## Metabolites in extracellular vesicles of Shewanella oneidensis MR-1 (HILIC, negative ion mode)

Shewanella oneidensis MR-1 is a dissimilatory metal-reducing bacterium that can pass electrons to external acceptors such as manganese oxides. Its extracellular vesicles were collected from LB cultures at late logarithmic phase. They were purified by filtration, tangential-flow ultrafiltration, ultracentrifugation and density-gradient centrifugation, then extracted with methanol and acetonitrile for untargeted metabolomics. The study asked how such vesicles contribute to microbial manganese reduction.

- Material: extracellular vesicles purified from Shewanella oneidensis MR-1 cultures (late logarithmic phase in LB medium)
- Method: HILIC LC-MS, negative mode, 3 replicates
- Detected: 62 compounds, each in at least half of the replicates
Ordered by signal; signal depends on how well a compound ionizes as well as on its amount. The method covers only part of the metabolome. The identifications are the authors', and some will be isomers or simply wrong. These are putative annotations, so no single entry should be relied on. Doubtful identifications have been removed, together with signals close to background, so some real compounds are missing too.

1. Palmitoleic acid
2. Palmitic acid
3. Stearic acid
4. 3-Hydroxydodecanoic acid
5. Myristic acid
6. LPE 18:1
7. Lauric acid
8. LPG 18:1
9. Lactic acid
10. Val-Ile
11. Pyrophosphate
12. Uracil
13. PE 16:1_16:1
14. Thr-Leu
15. Thr-Phe
16. Glyceric acid
17. Leu-Leu
18. Thymidine
19. Glycolic acid
20. Pyroglutamic acid
21. Uridine
22. N6-Acetyllysine
23. Val-Tyr
24. Pyruvic acid
25. Gly-Val
26. Tyr-Ile
27. Glycerophosphoethanolamine
28. Tyr-Ala
29. Pro-Ile
30. 3-Methyl-2-oxovaleric acid
31. Val-Phe
32. Val-Ala
33. Dihydroorotic acid
34. 3-Hydroxydecanoic acid
35. Pro-Glu
36. Pro-Ala
37. Leu-Phe
38. Gln-Thr
39. Gly-Phe
40. Gly-Thr
41. Citric acid
42. Ile-Met
43. Thr-Ser
44. Pseudouridine
45. 2-Deoxyribose 5-phosphate
46. Val-Glu
47. Gln-Pro
48. Serine
49. Met-Gly
50. Lys-Ile
51. Pro-Met
52. Pro-Ser
53. Lys-Gln
54. Ser-Pro
55. Pro-Lys
56. Met-Ser
57. N-Acetylglucosamine
58. Gly-Met
59. gamma-Glu-Glu
60. His-Leu
61. Met-Asn
62. Tyr-Gly

Free fatty acids lead the list, with palmitoleic (16:1), palmitic and stearic acids on top, alongside membrane phospholipids such as PE 16:1_16:1, LPE 18:1 and LPG 18:1. This fits vesicles budded from the bacterial envelope. Palmitic and stearic acids are also common laboratory background, and the many dipeptides may partly come from the peptone and yeast extract of LB medium.